**DOPA**

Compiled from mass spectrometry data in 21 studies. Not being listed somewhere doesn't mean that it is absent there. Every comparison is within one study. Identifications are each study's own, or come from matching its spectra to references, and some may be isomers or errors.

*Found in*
larva (Thitarodes xiaojinensis with Ophiocordyceps sinensis)  2 studies
abdomen (Apis mellifera)  1 study
hemolymph (Apis mellifera)  1 study
brain (Bombus terrestris)  1 study
hemolymph (Bombus terrestris)  1 study
whole organism (Bombyx mori)  1 study
whole larva (Bombyx mori)  1 study
larva (Danio rerio)  1 study
muscle (Drosophila melanogaster)  1 study
head (Drosophila melanogaster)  1 study
blood plasma (Equus caballus)  1 study
blood serum (Homo sapiens)  1 study
feces (Homo sapiens)  1 study
ISE6 cells (Ixodes scapularis)  1 study
ISE6 cells (Ixodes scapularis with Anaplasma phagocytophilum)  1 study
ISE6 cells (Ixodes scapularis with Borrelia burgdorferi)  1 study
ISE6 cells (Ixodes scapularis with Rickettsia buchneri)  1 study
forewing (Lycorma delicatula)  1 study
blood plasma (Macaca fascicularis with Plasmodium knowlesi)  1 study
blood plasma (Macaca mulatta with Plasmodium knowlesi)  1 study
B16 cells (Mus musculus)  1 study
gill (Scapharca subcrenata)  1 study
pupa (Telenomus remus)  1 study
larva (Thitarodes xiaojinensis)  1 study
seed (Vicia faba)  1 study
hindgut (microbial community with Bombus terrestris)  1 study

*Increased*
mouse B16 melanoma cells | DFMO vs untreated | 1.7-fold (n=7)
forewings of adult Lycorma delicatula spotted lanternflies | blue vs brown forewing form | 1.7-fold (n=6)
developing seeds of Vicia faba | vegetable cultivar TongCanXian No.7 vs grain cultivar QiDou No.2, both at 30 days after anthesis | 5.8-fold (n=6)

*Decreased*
developing seeds of Vicia faba | 45 vs 30 days after anthesis, grain cultivar QiDou No.2 | 370-fold (n=6)
developing seeds of Vicia faba | 45 vs 30 days after anthesis, vegetable cultivar TongCanXian No.7 | 33000-fold (n=6)